Negative-mode metabolites in xylem sap of poplar (Populus × canescens) supplied with low nitrate versus low ammonium

Hybrid poplar (Populus tremula × P. alba, clone INRA 717-1B4) was grown in the greenhouse and fed ammonium chloride or potassium nitrate as its nitrogen source. It was then given 0.4 mM of the same nitrogen form for three weeks. Xylem sap was collected by root pressure from the cut stump over four hours. This comparison contrasts the two nitrogen forms at the same low supply, using untargeted reverse-phase LC-MS in negative ionization mode.

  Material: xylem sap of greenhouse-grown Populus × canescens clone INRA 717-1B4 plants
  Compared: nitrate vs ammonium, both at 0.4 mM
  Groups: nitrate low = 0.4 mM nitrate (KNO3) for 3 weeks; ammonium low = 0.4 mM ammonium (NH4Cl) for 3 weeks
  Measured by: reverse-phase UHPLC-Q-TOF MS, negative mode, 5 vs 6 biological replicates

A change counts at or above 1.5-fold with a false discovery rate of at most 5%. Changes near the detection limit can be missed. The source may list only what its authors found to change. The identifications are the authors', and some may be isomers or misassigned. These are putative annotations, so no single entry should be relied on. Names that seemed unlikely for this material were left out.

Of 36 compounds compared, none was higher and 3 lower in “nitrate low” than in “ammonium low”.

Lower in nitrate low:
Salicylic acid: 3.9×, 5/5 agree; Catechin: 3.4×, 5/5 agree; Dihydroxybenzoic acid: 2.1×, 5/5 agree.

All three compounds are small phenolics: salicylic acid (a defense hormone), the flavan-3-ol catechin and a dihydroxybenzoic acid whose isomer was not resolved. Identities come from accurate mass and MS/MS interpretation in an untargeted survey.